Title: Cyclo(Phe-Pro)

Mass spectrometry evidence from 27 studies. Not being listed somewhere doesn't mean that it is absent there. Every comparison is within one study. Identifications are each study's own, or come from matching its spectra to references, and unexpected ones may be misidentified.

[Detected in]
- feces (Homo sapiens); 2 studies
- hindgut (Apis mellifera); 1 study
- rumen fluid (Bos taurus); 1 study
- feces (Bos taurus); 1 study
- cecal contents (Gallus gallus); 1 study
- tuber (Gastrodia elata with Heyndrickxia coagulans); 1 study
- mycelium (Glomerella cingulata); 1 study
- mycelium (Kitasatospora aureofaciens); 1 study
- cultured cells (Klebsiella pneumoniae); 1 study
- cecal contents (Mus musculus); 1 study
- feces (Mus musculus); 1 study
- colorectal tumor (Mus musculus); 1 study
- intestinal contents (Siniperca chuatsi); 1 study
- mycelium (Verticillium dahliae); 1 study
- cultured cells (Vibrio harveyi); 1 study

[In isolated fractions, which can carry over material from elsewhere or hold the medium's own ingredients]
- cultured cells, culture medium (Akkermansia muciniphila); 1 study
- cultured cells, extracellular vesicles (Bacillus subtilis); 1 study
- cultured cells, culture medium (Enterococcus faecalis); 1 study
- cultured cells, culture medium (Enterococcus faecium); 1 study
- culture medium (Escherichia coli); 1 study
- cultured cells, culture medium (Klebsiella aerogenes); 1 study
- cultured cells, culture medium (Lacticaseibacillus rhamnosus); 1 study
- cultured cells, culture medium (Limosilactobacillus fermentum); 1 study
- cultured cells, culture medium (Morganella morganii); 1 study
- root, root exudates (Musa acuminata); 1 study
- cultured cells, culture medium (Myxococcus xanthus); 1 study
- cultured cells, culture medium (Proteus mirabilis); 1 study
- cultured cells, culture medium (Providencia stuartii); 1 study
- cultured cells, culture medium (Rhizopus microsporus); 1 study

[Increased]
- Vibrio harveyi cells | Scytosiphon lomentaria polysaccharides vs untreated | 1.6x (n=6)
- culture supernatants of vaginal bacteria | co-culture with Lactobacillus crispatus vs Gardnerella vaginalis alone | 5.4x (n=3)